# Metabolites detected in mouse intestinal contents by negative-mode reverse-phase LC-MS in a diabetes and resistant starch-lycopene diet study

Intestinal contents were collected from diabetic and control mice fed different diets, including one containing an RS5 resistant starch complexed with lycopene, and profiled by untargeted LC-MS. RS5 starches are starch–guest inclusion complexes that resist digestion in the small intestine and reach the colon, where gut bacteria ferment them. Lycopene is the red carotenoid of tomatoes. This list pools the compounds named across all groups.

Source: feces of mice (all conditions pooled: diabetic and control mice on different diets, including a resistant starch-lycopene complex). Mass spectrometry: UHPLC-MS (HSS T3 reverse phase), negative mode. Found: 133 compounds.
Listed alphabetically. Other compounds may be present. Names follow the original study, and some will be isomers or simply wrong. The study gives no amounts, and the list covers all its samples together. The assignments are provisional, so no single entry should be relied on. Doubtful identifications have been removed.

  2-Aminobutyric acid
  2-Hydroxy-3-methylbutyric acid
  2-Hydroxybutyric acid
  2-Hydroxycaproic acid
  2-Oxoadipic acid
  2-Oxoglutaric acid
  3-(3-Hydroxyphenyl)propanoic acid
  3-Aminoisobutyric acid
  3-Hydroxybenzoic acid
  3-Hydroxydodecanoic acid
  3-Hydroxyisobutyric acid
  4-Hydroxybenzoic acid
  4-Hydroxyphenylpyruvic acid
  5-Hydroxyindoleacetic acid
  Adenine
  Ala-Ala
  Ala-Phe
  Arabinose
  Arabitol
  Arginine
  Aspartic acid
  Azelaic acid
  beta-Alanine
  Butyric acid
  cis-Aconitic acid
  Citric acid
  Cysteine
  Deoxyguanosine
  Deoxyuridine
  Dihydrocaffeic acid
  Dihydroferulic acid
  FA 18:2
  Ferulic acid
  FMN
  Fucose
  Galactose
  Galacturonic acid
  Gln-Ile
  Gln-Pro
  Gln-Trp
  Gln-Tyr
  Glu-Leu
  Glu-Lys
  Glu-Phe
  Glu-Val
  Gluconic acid
  Glucose
  Glutaric acid
  Gly-Gly
  Gly-Leu
  Glyceric acid
  Glycerol
  Guanosine
  His-Asn
  His-Phe
  Histidine
  Homovanillic acid
  Hydrocinnamic acid
  Hydroxyisocaproic acid
  Hydroxyphenyllactic acid
  Hypoxanthine
  Ile-Ile
  Ile-Pro
  Ile-Trp
  Ile-Val
  Imidazoleacetic acid
  IMP
  Indole-3-propionic acid
  Indolelactic acid
  Isocaproic acid
  Isovaleric acid
  Ketoleucine
  Lactic acid
  Leu-Ile
  Leu-Leu
  LPA 18:0
  LPC 14:0
  LPC 18:0
  LPE 16:0
  LPE 18:2
  Malic acid
  Malonic acid
  Mannitol
  Mannose
  Met-Leu
  Met-Phe
  Met-Tyr
  Methylmalonic acid
  N-Acetylaspartic acid
  N-Acetylleucine
  N-Acetylphenylalanine
  N-Acetyltryptophan
  N-Acetylvaline
  Nicotinic acid
  p-Cresol
  Palmitic acid
  Pentadecanoic acid
  Phe-Val
  Phenylacetylglutamine
  Phenylalanine
  Phenyllactic acid
  Phenylpyruvic acid
  Pimelic acid
  Pro-Val
  Proline
  Pyridoxine
  Pyroglutamic acid
  Pyruvic acid
  Raffinose
  Sebacic acid
  Ser-Leu
  Serine
  Serotonin
  Suberic acid
  Succinic acid
  Taurine
  Threonine
  Thymine
  Trehalose
  Tryptophan
  Tyr-Ala
  Tyr-Leu
  Uric acid
  Uridine
  Val-Ile
  Val-Leu
  Val-Val
  Valeric acid
  Vanillic acid
  Xanthine
  Xanthosine
  Xylitol
  Xylose

Many names are products of bacterial metabolism in the gut, including short-chain fatty acids such as butyric, valeric and isovaleric acid, phenolic acids from dietary polyphenols such as dihydrocaffeic and dihydroferulic acid, and tryptophan-derived indoles such as indole-3-propionic and indolelactic acid. Identifications are putative spectral-library matches, and isomeric dipeptides in particular cannot be told apart with confidence.